== Positive-mode targeted lipid profile of control-shRNA 786-O renal carcinoma xenografts in NSG mice ==

Subcutaneous tumours grown in NSG mice from 786-O clear cell renal carcinoma cells carrying a control shRNA were analysed with a targeted positive-ion lipid panel. Clear cell renal carcinoma is known for storing neutral lipids in cytoplasmic droplets. These control tumours are the reference for comparison with tumours in which fumarate hydratase has been knocked down, a change the study ties to resistance to ferroptosis.

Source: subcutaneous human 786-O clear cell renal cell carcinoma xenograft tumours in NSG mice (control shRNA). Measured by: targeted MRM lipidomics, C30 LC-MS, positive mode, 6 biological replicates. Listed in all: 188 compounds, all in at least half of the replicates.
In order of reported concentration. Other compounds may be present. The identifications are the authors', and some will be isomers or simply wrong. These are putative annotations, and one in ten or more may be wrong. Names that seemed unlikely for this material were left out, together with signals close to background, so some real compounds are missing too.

  TG 16:0_34:2
  TG 18:2_34:2
  SM 18:1;O2/16:0
  TG 16:0_36:3
  TG 18:1_34:1
  TG 18:2_32:1
  TG 16:0_34:1
  Cer 18:1;O2/24:0
  TG 18:1_36:3
  TG 16:0_36:1
  TG 18:1_36:2
  TG 16:1_36:2
  TG 18:1_32:2
  TG 18:1_36:4
  TG 16:0_32:2
  SM 18:1;O2/24:0
  PC O-16:0_16:0
  SM 18:1;O2/24:1
  TG 16:0_36:4
  LPE P-16:0
  TG 22:6_34:2
  TG 18:2_32:2
  PE P-16:0_22:4
  TG 18:0_36:3
  TG 18:2_36:3
  TG 22:6_34:1
  PC O-16:0_20:4
  HexCer 18:1;O2/24:1
  TG 16:0_34:0
  Cer 18:1;O2/16:0
  Cer 18:1;O2/24:1
  SM 18:1;O2/22:0
  TG 16:0_32:0
  LPC 16:0
  TG 18:1_34:2
  PC O-16:0_18:2
  PC O-18:2_20:4
  TG 20:4_34:2
  TG 18:2_34:3
  PC O-18:1_20:4
  PE P-16:0_22:5
  SM 18:1;O2/16:1
  TG 20:4_34:1
  TG 22:6_32:0
  LPE 18:0
  TG 22:6_32:1
  PE P-16:0_20:4
  TG 22:6_36:2
  PC O-18:0_18:1
  TG 18:2_30:0
  Cer 18:1;O2/22:0
  TG 16:1_32:0
  LPE 18:2
  PE P-18:1_18:2
  SM 18:1;O2/23:0
  TG 18:2_30:1
  TG 16:1_34:2
  TG 18:0_36:1
  PE P-16:0_18:2
  TG 14:0_36:2
  LPE 22:6
  Coenzyme Q10
  PE P-16:0_20:3
  LPC 18:0
  TG 18:0_36:4
  LPC 18:2
  SM 18:1;O2/14:0
  PE P-16:0_18:1
  TG 18:1_32:1
  HexCer 18:1;O2/23:0
  TG 20:4_32:0
  TG 14:0_32:1
  TG 20:4_32:1
  Cer 18:1;O2/23:0
  TG 20:1_36:2
  TG 18:1_34:3
  SM 18:1;O2/18:0
  PE P-18:0_18:0
  TG 18:0_36:2
  SM 34:0;O2
  TG 20:4_36:3
  TG 18:2_32:0
  LPE 20:4
  TG 16:0_30:0
  TG 20:4_36:2: seen in 4 of 6
  TG 22:6_36:1
  PE P-18:1_22:4
  LPE 16:0
  PE P-18:0_20:4
  LPC 18:1
  PC O-18:1_18:2
  TG 16:1_32:1
  TG 18:1_34:0
  PE P-16:0_18:0
  TG 20:4_36:1
  PE P-18:1_20:4
  Cer 18:1;O2/18:0
  TG 16:0_30:2
  TG 18:1_34:4
  Coenzyme Q9
  TG 16:0_36:5
  PE P-18:0_20:3
  TG 18:3_32:1
  TG 16:0_32:3
  PE P-18:0_18:1
  HexCer 18:1;O2/16:0
  Hex2Cer 18:1;O2/16:0
  PE P-16:0_16:1
  DG 18:0_22:6
  PE P-18:1_22:5
  LPC O-16:0
  TG 22:6_34:0
  PC O-18:0_20:4
  SPB 18:1;O2
  LPE 18:1
  LPC 16:1
  TG 14:0_36:4
  TG 20:1_36:1
  CAR 16:0
  TG 16:1_36:4
  Cer 18:1;O2/20:0
  LPC 22:6
  TG 14:0_30:1
  TG 22:4_34:1
  PE P-18:1_18:1
  TG 22:5_34:1
  TG 20:4_36:4
  PE P-18:1_22:6
  TG 18:1_38:5
  CAR 18:0
  Cer 18:1;O2/22:1
  BMP 22:6_22:6
  LPC O-18:1
  SM 18:1;O2/22:1
  TG 16:0_30:1
  TG 20:1_34:0
  SM 18:1;O2/23:1
  SM 18:1;O2/20:1
  TG 16:1_30:1
  TG 18:2_36:5
  LPC 14:0
  Cer 18:2;O2/16:0
  SM 18:1;O2/18:1
  TG 16:1_30:0
  BMP 18:1_22:6
  PE P-18:0_22:4
  TG 14:0_32:2
  PE P-18:0_18:2
  TG 22:4_36:1
  Cer 18:0;O2/18:0
  TG 16:0_36:6
  LPC 17:0
  LPC 20:3
  LPC O-18:0
  SPB 18:0;O2
  TG 20:4_34:3
  CAR 2:0
  TG 16:0_34:5
  LPC 15:0
  Cer 18:1;O2/14:0
  DG 18:0_20:3
  TG 20:4_32:2
  TG 22:4_36:2
  CAR 18:1
  TG 16:1_36:5
  LPC 20:4
  DG 18:0_22:5
  TG 16:0_34:6
  CAR 16:1
  HexCer 18:1;O2/20:0
  CAR 18:2
  Stearoyl ethanolamide
  CAR 4:0
  NAE 18:1
  CAR 4:0;OH
  NAE 18:2
  CAR 14:1
  CAR 3:0
  CAR 12:0
  CAR 20:4
  CAR 10:0
  CAR 5:0;OH
  CAR 6:0
  CAR 12:1
  CAR 8:0
  CAR 14:2
  CAR 10:1
  CAR 5:1

Triacylglycerols dominate the top of the list, consistent with the lipid-droplet storage typical of clear cell renal carcinoma. Sphingomyelin and ceramide with 16:0 and 24:0 chains, together with plasmalogen PE species, are also prominent. Both coenzyme Q10 and coenzyme Q9 are detected, which fits a mix of human tumour cells and mouse host tissue, since mice make mainly Q9.